Bordetella pertussis lipids at 22 h versus 18 h 45 min of bioreactor batch culture

Bordetella pertussis Tohama I was grown in batch bioreactors in a chemically defined medium meant to mimic vaccine production. Cell lipids were profiled by liquid chromatography–tandem mass spectrometry over the course of growth. The study placed a proline starvation in the medium at 18 h 45 min. During this starvation the cells briefly ran down internal stores, and growth and antigen production slowed. This comparison sets the 22 h sample, after that breakpoint, against the 18 h 45 min sample.

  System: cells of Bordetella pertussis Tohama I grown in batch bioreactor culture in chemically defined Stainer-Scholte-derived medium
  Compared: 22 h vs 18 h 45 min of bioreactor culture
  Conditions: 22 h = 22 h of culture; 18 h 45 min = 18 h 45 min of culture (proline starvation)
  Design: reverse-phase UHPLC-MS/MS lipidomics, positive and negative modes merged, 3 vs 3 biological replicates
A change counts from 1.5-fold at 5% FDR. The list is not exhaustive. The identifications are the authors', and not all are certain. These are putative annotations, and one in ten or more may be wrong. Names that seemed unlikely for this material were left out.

Of 7 compounds compared, none was higher and 2 lower in “22 h” than in “18 h 45 min”.

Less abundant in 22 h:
molecule,factor,same_direction_in,q
LPE 16:1,4.5x,3/3,0.02
PA 34:1,1.6x,3/3,0.02

Lysophosphatidylethanolamine 16:1 and phosphatidic acid 34:1 are lower at 22 h than at 18 h 45 min. Samples from earlier and later times mostly resemble the 22 h level, so the difference reflects a raised level at the 18 h 45 min starvation point. It is not a steady decline with culture age.